DG 18:2_20:0

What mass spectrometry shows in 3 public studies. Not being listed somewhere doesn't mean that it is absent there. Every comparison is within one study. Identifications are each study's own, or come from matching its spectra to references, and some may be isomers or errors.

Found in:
- wing (Bombyx mori) | 1 study
- seed (Coffea arabica) | 1 study
- milk (Mus musculus) | 1 study